# TG 14:0_16:1_16:1

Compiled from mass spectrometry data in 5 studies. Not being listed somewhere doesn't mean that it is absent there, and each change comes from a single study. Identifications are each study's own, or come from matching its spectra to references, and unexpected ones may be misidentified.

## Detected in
  embryo (Anopheles gambiae)	1 study
  whole adult (Drosophila melanogaster)	1 study
  cultured cells (Emiliania huxleyi)	1 study
  cultured cells (Emiliania huxleyi with Emiliania huxleyi virus)	1 study
  liver (Mus musculus)	1 study
  cultured cells (Saccharomyces cerevisiae)	1 study

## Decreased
  maternal AgTL2 knockdown vs dsGFP control, embryos at 36-38 h after laying [embryos laid by blood-fed Anopheles gambiae females]: 2.5x (n=3)
  36-38 h vs 4-6 h after laying, dsGFP control embryos [embryos laid by blood-fed Anopheles gambiae females]: 1.9x (n=3)